== Serum metabolites in haemodialysis patients with end-stage renal disease compared with healthy adults (negative-mode LC-MS) ==

Serum was taken from patients with end-stage renal disease on maintenance haemodialysis, about 30 minutes before a dialysis session. It was compared with serum from healthy volunteers sampled at routine physical examinations, using untargeted reverse-phase LC-MS in negative ion mode. Failing kidneys retain uraemic toxins, which are solutes normally cleared in urine. Several of these, such as p-cresol and indoxyl conjugates, phenylacetylglutamine and hippuric acid, are made by the liver from products of gut bacterial metabolism.

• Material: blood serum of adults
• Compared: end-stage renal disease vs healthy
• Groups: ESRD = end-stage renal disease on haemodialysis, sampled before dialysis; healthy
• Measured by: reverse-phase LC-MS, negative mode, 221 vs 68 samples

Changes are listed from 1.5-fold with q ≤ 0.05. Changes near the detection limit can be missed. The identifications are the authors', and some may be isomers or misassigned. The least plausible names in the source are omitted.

Of 63 compounds tested, 19 were higher and 19 lower in “ESRD” than in “healthy”.

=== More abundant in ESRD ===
• p-Cresol glucuronide; 100-fold
• Phenylacetylglutamine; 41-fold
• Hippuric acid; 31-fold
• Indoxyl sulfate; 30-fold
• 3-Methylhistidine; 19-fold
• Phenylacetylglycine; 13-fold
• Creatinine; 10-fold
• p-Cresol sulfate; 9.1-fold
• Phenol sulfate; 8.1-fold
• Citramalic acid; 3.8-fold
• Cinnamoylglycine; 3.2-fold
• Taurocholic acid; 3.1-fold
• Indolelactic acid; 3.1-fold
• Taurochenodeoxycholic acid; 2.7-fold
• Taurodeoxycholic acid; 2.5-fold
• Tauroursodeoxycholic acid; 2.1-fold
• Glycochenodeoxycholic acid sulfate; 2-fold
• Glycodeoxycholic acid sulfate; 1.7-fold
• Glycoursodeoxycholic acid sulfate; 1.6-fold

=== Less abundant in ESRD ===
• Chenodeoxycholic acid; 2.9-fold
• Cholic acid; 2.8-fold
• FA 14:1; 2.7-fold
• FA 16:2; 2.5-fold
• Tryptophan; 2.4-fold
• FA 22:5; 2.1-fold
• FA 18:4; 2.1-fold
• FA 22:6; 2.1-fold
• FA 18:3; 2.1-fold
• FA 16:1; 2-fold
• FA 20:5; 1.9-fold
• Dehydroepiandrosterone sulfate; 1.8-fold
• Phe-Phe; 1.8-fold
• FA 18:2; 1.7-fold
• FA 17:1; 1.7-fold
• FA 20:3; 1.6-fold
• FA 20:2; 1.5-fold
• FA 18:1; 1.5-fold
• FA 22:2; 1.5-fold

The largest increases are in renally cleared, largely gut-microbe-derived solutes: p-cresol glucuronide about 100-fold, phenylacetylglutamine about 41-fold, and hippuric acid and indoxyl sulfate about 30-fold, with creatinine up about 10-fold. Taurine-conjugated bile acids rise two- to three-fold, while unconjugated cholic and chenodeoxycholic acid fall about three-fold, and tryptophan is lower. Patients were sampled in hospital before dialysis and controls at a physical examination, so differences in fasting state or time of day may contribute to the broad fall in free unsaturated fatty acids.